**Thr-Ile**

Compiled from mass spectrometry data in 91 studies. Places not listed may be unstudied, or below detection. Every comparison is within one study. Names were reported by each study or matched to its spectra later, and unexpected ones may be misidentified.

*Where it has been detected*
• feces (Mus musculus): 10 studies
• feces (Homo sapiens): 9 studies
• cecal contents (Mus musculus): 6 studies
• colon contents (Mus musculus): 6 studies
• saliva (Homo sapiens): 3 studies
• liver (Mus musculus): 3 studies
• leaf (Arabidopsis thaliana): 2 studies
• cecal contents (Rattus norvegicus): 2 studies
• feces (Rattus norvegicus): 2 studies
• intestinal contents (Acrossocheilus fasciatus): 1 study
• cultured cells (Alexandrium pacificum): 1 study
• feces (Andrias davidianus): 1 study
• hindgut (Apis mellifera): 1 study
• leaf (Arabidopsis thaliana with Botrytis cinerea): 1 study
• whole plant (Arabidopsis thaliana): 1 study
• leaf (Arabidopsis thaliana with Pseudomonas syringae): 1 study
• polyp (Aurelia coerulea): 1 study
• polyp (Aurelia coerulea with Bacillus paramycoides): 1 study
• cultured cells (Bacillus siamensis): 1 study
• liver (Bos grunniens): 1 study
• rumen fluid (Bos taurus): 1 study
• leaf (Bougainvillea spectabilis): 1 study
• seed (Chenopodium album): 1 study
• seed (Chenopodium formosanum): 1 study
• seed (Chenopodium quinoa): 1 study
• pistil (Clematis): 1 study
• intestine (Ctenopharyngodon idella): 1 study
• bulbil (Dioscorea polystachya): 1 study
• cultured cells (Escherichia coli): 1 study
• cecal contents (Gallus gallus): 1 study
• leaf (Ginkgo biloba): 1 study
• cultured cells (Hannaella zeae): 1 study
• colorectal tumor (Homo sapiens): 1 study
• HepG2 cells (Homo sapiens): 1 study
• vagina (Homo sapiens): 1 study
• diabetic foot ulcer (Homo sapiens with Staphylococcus aureus): 1 study
• breast milk (Homo sapiens): 1 study
• biliary organoids (Homo sapiens): 1 study
• blood serum (Homo sapiens): 1 study
• colorectum (Homo sapiens): 1 study
• cultured cells (Microcystis aeruginosa): 1 study
• feces (Mus musculus with Romboutsia ilealis): 1 study
• hepatocellular carcinoma (Mus musculus): 1 study
• feces (Mus musculus with Saccharomyces boulardii): 1 study
• intestinal contents (Mus musculus): 1 study
• colon (Mus musculus): 1 study
• colonic contents (Mus musculus): 1 study
• gut contents (Mus musculus): 1 study
• cultured cells (Nostoc sp.): 1 study
• longissimus dorsi muscle (Ovis aries): 1 study
• leaf (Populus deltoides): 1 study
• phloem (Populus deltoides): 1 study
• feces (Rhinolophus ferrumequinum): 1 study
• shoot (Secale cereale): 1 study
• intestinal contents (Siniperca chuatsi): 1 study
• fruit (Solanum lycopersicum): 1 study
• biceps femoris muscle (Sus scrofa): 1 study
• mycelium (Verticillium dahliae): 1 study
• fermented mung bean sour liquid (microbial community with Vigna radiata): 1 study

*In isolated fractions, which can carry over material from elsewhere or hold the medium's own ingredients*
• cultured cells, culture medium (Akkermansia muciniphila): 1 study
• flower, culture medium (Dendrobium officinale): 1 study
• cultured cells, culture medium (Enterococcus faecium): 1 study
• cultured cells, culture medium (Gordonia sp. HAEJ-1): 1 study
• urine, extracellular vesicles (Homo sapiens): 1 study
• cultured cells, culture medium (Leucobacter sp. HA-1 with Gordonia sp. HAEJ-1): 1 study
• cultured cells, culture medium (Pseudarthrobacter oxydans): 1 study

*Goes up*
• cecal contents of male C57BL/6J mice; high-fat diet vs normal chow, both under normal light/dark cycle: 4.4x (n=6)
• feces of male C57BL/6N mice; 1% mucin in drinking water (1 month) vs normal water: 4.5x (n=5)
• mung bean sour liquid, a traditionally fermented food; 24 h vs 1 h of fermentation: 3.7x (n=6)
• leaves of 5-6-week-old Arabidopsis thaliana plants; ino80 mutant vs wild type, 6 h after Botrytis cinerea inoculation: 1.6x (n=6)

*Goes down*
• bulbils of field-grown Tiegun yam (Dioscorea polystachya); expansion stage (115 days) vs initiation stage (70 days): 2.5x (n=6)
• bulbils of field-grown Tiegun yam (Dioscorea polystachya); maturation stage (about 175-180 days) vs expansion stage (115 days): 2.1x (n=6)
• cecal contents of mice; intestinal Muc2 knockout vs wild type, both with cerulein-induced acute pancreatitis: 1.8x (n=5)
• culture supernatant of 1/10 LB medium supplemented with Gordonia sp. HAEJ-1 cell-lysate supernatant; Leucobacter sp. HA-1 grown vs uninoculated, in medium with Gordonia sp. HAEJ-1 lysate: 1.7x (n=3)